Bodies of fasted male Drosophila melanogaster after 7 days on a high-sugar versus a cornmeal diet

Age-matched male flies were kept for 7 days either on standard cornmeal food (about 5% sucrose) or on food with 30% sucrose, a diet that promotes obesity in flies. Both groups were fasted for 18–24 h with water and given plain agar for 1 h before thorax and abdomen were collected. The comparison shows how the diet changes body metabolism in the fasted state.

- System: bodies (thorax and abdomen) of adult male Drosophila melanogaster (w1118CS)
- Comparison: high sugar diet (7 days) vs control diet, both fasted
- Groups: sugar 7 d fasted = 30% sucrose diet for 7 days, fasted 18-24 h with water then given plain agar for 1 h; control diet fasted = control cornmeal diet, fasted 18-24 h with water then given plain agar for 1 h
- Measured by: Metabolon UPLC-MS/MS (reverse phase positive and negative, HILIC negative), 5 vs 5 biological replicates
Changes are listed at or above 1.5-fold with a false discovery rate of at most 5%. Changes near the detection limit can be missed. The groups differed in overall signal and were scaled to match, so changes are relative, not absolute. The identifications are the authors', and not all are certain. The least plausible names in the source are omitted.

Of 346 compounds compared, 46 were higher and 14 lower in “sugar 7 d fasted” than in “control diet fasted”.

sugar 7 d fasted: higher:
Metabolite	Fold	Consistent replicates
4-Hydroxybutyric acid	4×	5/5
FA 14:1	3.5×	5/5
CAR 16:0	3.4×	5/5
Gly-Val	3.2×	5/5
Sarcosine	3.2×	5/5
DG 16:1_18:1	3.1×	5/5
CAR 18:2	2.8×	5/5
Myristic acid	2.7×	5/5
Lauric acid	2.6×	5/5
Glucosamine 6-phosphate	2.6×	5/5
DG 16:0_18:2	2.5×	5/5
Fructose	2.4×	4/5
FA 12:1	2.4×	5/5
Gly-Leu	2.4×	5/5
Mannose 6-phosphate	2.3×	4/5
Glycerol	2.2×	5/5
2-Hydroxyglutaric acid	2.2×	5/5
Glucose 6-phosphate	2.2×	5/5
MG 18:1	2.1×	5/5
Mannitol or Sorbitol	2.1×	5/5
N-Acetylcysteine	2.1×	5/5
Sedoheptulose	2×	5/5
Fructose 6-phosphate	2×	5/5
N-Acetylhistamine	2×	5/5
N-Acetylputrescine	1.9×	5/5
Orotic acid	1.8×	5/5
2-Hydroxyoctanoic acid	1.8×	5/5
Betaine	1.8×	5/5
DG 18:1_18:2	1.8×	5/5
3-Hydroxybutyric acid	1.8×	5/5
Gulonic acid	1.8×	5/5
PE 16:0_18:2	1.7×	5/5
PC 16:1_18:2	1.7×	5/5
3-Hydroxydecanoic acid	1.7×	5/5
N-Acetylglutamic acid	1.7×	5/5
PC 16:0_16:1	1.7×	5/5
LPC 16:1	1.6×	5/5
UDP-N-acetylglucosamine	1.6×	5/5
Lactic acid	1.6×	5/5
LPC 18:2	1.6×	5/5
Methyl phosphate	1.6×	5/5
PC 16:1_16:1	1.6×	5/5
N-Acetylasparagine	1.6×	5/5
PS 18:1_18:1	1.6×	4/5
N-Acetylglutamine	1.6×	5/5

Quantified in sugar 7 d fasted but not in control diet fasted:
Molecule	Replicates detected
Melezitose	5/5

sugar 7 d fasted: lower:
Name	Fold	Consistent replicates
Cytidine	3.1×	5/5
4-Pyridoxic acid	2.9×	5/5
Phenyllactic acid	2.3×	5/5
Imidazolelactic acid	2.1×	5/5
Ribitol	2×	5/5
Oleoyl ethanolamide	2×	5/5
Ethanolamine	2×	4/4
2-Hydroxyisocaproic acid	1.9×	5/5
Xanthosine	1.8×	5/5
Ornithine	1.8×	5/5
Ergothioneine	1.8×	5/5
Ribonic acid	1.8×	5/5
Kynurenic acid	1.7×	5/5
Uric acid	1.5×	5/5

Flies from the sugar diet have higher diacylglycerols, monoacylglycerol, free C12–C14 fatty acids and long-chain acylcarnitines, along with fructose and hexose phosphates. Melezitose, a trisaccharide built from glucose and sucrose, was detected only after the sugar diet. Each sample was a fixed number of bodies, so the larger fat stores of sugar-fed flies may contribute to the higher lipid values.